Hydroxyphenyllactic acid

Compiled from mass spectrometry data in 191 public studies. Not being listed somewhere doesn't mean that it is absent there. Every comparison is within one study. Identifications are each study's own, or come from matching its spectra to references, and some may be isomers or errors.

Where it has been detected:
* blood serum (Mus musculus) — 27 studies
* feces (Mus musculus) — 23 studies
* blood plasma (Homo sapiens) — 16 studies
* blood serum (Homo sapiens) — 15 studies
* feces (Homo sapiens) — 15 studies
* liver (Mus musculus) — 7 studies
* cecal contents (Gallus gallus) — 4 studies
* blood plasma (Mus musculus) — 4 studies
* cecal contents (Mus musculus) — 4 studies
* blood serum (Rattus norvegicus) — 4 studies
* urine (Homo sapiens) — 3 studies
* colon contents (Mus musculus) — 3 studies
* colon (Mus musculus) — 3 studies
* rumen fluid (Bos taurus) — 2 studies
* blood serum (Gallus gallus) — 2 studies
* hepatocellular carcinoma (Mus musculus) — 2 studies
* esophagus (Rattus norvegicus) — 2 studies
* blood plasma (Rattus norvegicus) — 2 studies
* liver (Rattus norvegicus) — 2 studies
* hindgut (Apis mellifera) — 1 study
* Malpighian tubules (Bombyx mori) — 1 study
* whole larva (Bombyx mori) — 1 study
* liver (Bos grunniens) — 1 study
* jejunal contents (Bos grunniens) — 1 study
* milk (Bos grunniens) — 1 study
* jejunum (Bos grunniens) — 1 study
* jejunum (Bos grunniens with Escherichia coli) — 1 study
* jejunum (Bos grunniens with Escherichia coli with Pediococcus pentosaceus) — 1 study
* blood serum (Bos taurus) — 1 study
* milk (Bos taurus) — 1 study
* milk (Bubalus bubalis) — 1 study
* milk (Camelus bactrianus) — 1 study
* blood serum (Canis lupus familiaris) — 1 study
* blood plasma (Canis lupus familiaris) — 1 study
* rumen fluid (Capra hircus) — 1 study
* milk (Capra hircus) — 1 study
* intestinal contents (Cyprinus carpio) — 1 study
* milk (Equus asinus) — 1 study
* milk (Equus caballus) — 1 study
* blood plasma (Equus caballus) — 1 study
* intestinal contents (Gallus gallus) — 1 study
* subcutaneous adipose tissue (Gallus gallus domesticus) — 1 study
* hemolymph (Glossina morsitans morsitans) — 1 study
* saliva (Homo sapiens) — 1 study
* myometrium (Homo sapiens) — 1 study
* colorectal tumor (Homo sapiens) — 1 study
* carotid atherosclerotic plaque (Homo sapiens) — 1 study
* nasal lavage fluid (Homo sapiens) — 1 study
* vagina (Homo sapiens) — 1 study
* diabetic foot ulcer (Homo sapiens with Staphylococcus aureus) — 1 study
* vitreous humor (Homo sapiens) — 1 study
* colon (Homo sapiens) — 1 study
* milk (Homo sapiens) — 1 study
* nasal mucus (Homo sapiens) — 1 study
* synovial fluid (Homo sapiens) — 1 study
* feces (Manis javanica with Manis pentadactyla) — 1 study
* feces (Mus musculus with Romboutsia ilealis) — 1 study
* feces (Mus musculus with Rhizopus microsporus) — 1 study
* 4T1 tumor (Mus musculus) — 1 study
* heart (Mus musculus) — 1 study
* intestine (Mus musculus) — 1 study
* subcutaneous adipose tissue (Mus musculus) — 1 study
* colonic contents (Mus musculus) — 1 study
* gut contents (Mus musculus) — 1 study
* intestinal contents (Mus musculus) — 1 study
* intestinal contents (Mus musculus with Escherichia coli) — 1 study
* stomach (Mus musculus) — 1 study
* bone marrow-derived macrophages (Mus musculus) — 1 study
* blood serum (Oreochromis niloticus) — 1 study
* rumen fluid (Ovis aries) — 1 study
* blood serum (Ovis aries) — 1 study
* blood plasma (Ovis aries) — 1 study
* colonic contents (Ovis aries) — 1 study
* milk (Ovis aries) — 1 study
* colon (Rattus norvegicus) — 1 study
* cecal contents (Rattus norvegicus) — 1 study
* endometrium (Sus scrofa) — 1 study
* milk (Sus scrofa) — 1 study
* feces (Taeniopygia guttata) — 1 study
* fermented mung bean sour liquid (microbial community with Vigna radiata) — 1 study

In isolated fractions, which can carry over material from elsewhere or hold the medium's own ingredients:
* duodenum, mucus (Camelus bactrianus) — 1 study
* jejunum, mucus (Camelus bactrianus) — 1 study
* ileum, mucus (Camelus bactrianus) — 1 study
* flower, culture medium (Dendrobium officinale) — 1 study
* cultured cells, culture medium (Enterococcus faecium) — 1 study
* culture medium (Escherichia coli) — 1 study
* glioblastoma stem cells, culture medium (Homo sapiens) — 1 study
* glioblastoma stem cells, culture medium (Homo sapiens with Rattus norvegicus) — 1 study
* skin-derived precursor-derived hepatic cells, culture medium (Homo sapiens) — 1 study
* cultured cells, culture medium (Lacticaseibacillus rhamnosus) — 1 study
* cultured cells, outer membrane vesicles (Lactococcus lactis) — 1 study
* cultured cells, culture medium (Limosilactobacillus fermentum) — 1 study
* brain organoids, culture medium (Rattus norvegicus) — 1 study
* cultured cells, culture medium (Saccharomyces cerevisiae) — 1 study
* cultured cells, culture medium (Saccharomyces cerevisiae with Weissella confusa) — 1 study
* cultured cells, culture medium (Weissella confusa) — 1 study

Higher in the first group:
* blood plasma of 40-week-old rats | spontaneously hypertensive rats vs Wistar-Kyoto rats | 1.6-fold (n=6)
* serum of adult sepsis patients | carbapenem-susceptible K. pneumoniae sepsis vs culture-negative sepsis | 1.6-fold (n=15)
* conditioned MRS culture medium of Limosilactobacillus fermentum strain M5e grown anaerobically | 6400 µmol/L uric acid (48 h) vs plain MRS medium | 4-fold (n=3)
* culture supernatant of Saccharomyces cerevisiae F23 | Weissella confusa-conditioned medium vs fresh YPDM | 4.1-fold (n=3)
* LB broth culture supernatant for Sphingomonas paucimobilis | Sphingomonas paucimobilis-conditioned vs uninoculated LB medium | 1.6-fold (n=3)
* culture supernatant of Lactobacillus johnsonii in MRS medium | live L. johnsonii culture vs MRS medium control | 1300-fold (n=3)
* DMEM/F12 culture medium | E. coli-conditioned vs fresh DMEM/F12 medium | 5-fold (n=5)
* feces of C57BL/6J mice | DSS-induced colitis vs control | 6-fold (n=5)
* feces of male BALB/c mice | paeonol 50 mg/kg vs vehicle, both with 3% DSS colitis | 3.9-fold (n=7)
* feces of male BALB/c mice | paeonol 100 mg/kg vs vehicle, both with 3% DSS colitis | 4.3-fold (n=8)
* human feces | inflammatory bowel disease vs healthy controls | 9.9-fold (n=43)
* feces of infants with IgE-mediated cow's milk allergy | synbiotic-supplemented vs standard amino acid formula for 6 months, infants who outgrew the allergy | 5.3-fold (n=10)
* mung bean sour liquid, a traditionally fermented food | 12 h vs 1 h of fermentation | 1.6-fold (n=6)
* mung bean sour liquid, a traditionally fermented food | 24 h vs 1 h of fermentation | 1.6-fold (n=6)
* human urine | chronic kidney disease vs healthy | 1.7-fold (n=9)

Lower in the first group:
* feces of adult C57BL/6J mice | preventive D-lactate-free probiotic vs none, both with DSS colitis | 2.5-fold (n=10)
* feces of adult C57BL/6J mice | therapeutic D-lactate-free probiotic vs none, both with DSS colitis | 2.6-fold (n=10)

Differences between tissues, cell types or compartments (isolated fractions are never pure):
* Camelus bactrianus mucus | ileal vs duodenal Peyer's patches | 3.4-fold higher (n=6)